## PE 18:1_22:5

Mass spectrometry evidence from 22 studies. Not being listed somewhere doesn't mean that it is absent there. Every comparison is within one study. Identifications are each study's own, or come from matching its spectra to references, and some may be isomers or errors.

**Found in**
* liver (Mus musculus)  3 studies
* HCT116 cells (Homo sapiens)  1 study
* NCI-H460 cells (Homo sapiens)  1 study
* HEC-1-B cells (Homo sapiens)  1 study
* N/TERT-1 cells (Homo sapiens)  1 study
* gingiva (Homo sapiens)  1 study
* OVCAR-8 cells (Homo sapiens)  1 study
* SW1990 cells (Homo sapiens)  1 study
* chondrocytes (Mus musculus)  1 study
* EO771 cells (Mus musculus)  1 study
* cancer-associated adipocytes (Mus musculus)  1 study
* skin wound (Mus musculus)  1 study
* spleen B cells (Mus musculus)  1 study
* inguinal white adipose tissue (Mus musculus)  1 study
* milk (Mus musculus)  1 study
* brain (Mus musculus)  1 study
* heart (Mus musculus)  1 study
* kidney (Mus musculus)  1 study
* testis (Mus musculus)  1 study
* retina (Mus musculus)  1 study
* skeletal muscle satellite cells (Ovis aries)  1 study

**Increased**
* mouse EO771 breast cancer cells | palmitoleic acid (5 µM, 2 days) vs DMSO | 3× (n=3)
* kidneys of 8-month-old female C57BL/6J mice | high-fat diet vs normal control chow | 3.4× (n=3)
* liver of female mice fed a high-fat, high-fructose, cholesterol-rich diet | hepatocyte PGC-1α4 overexpression vs Alb-Cre control, females on MASLD diet | 9.6× (n=10)
* liver of male mice fed a high-fat, high-fructose, cholesterol-rich diet | hepatocyte PGC-1α4 overexpression vs Alb-Cre control, males on MASLD diet | 5.9× (n=11)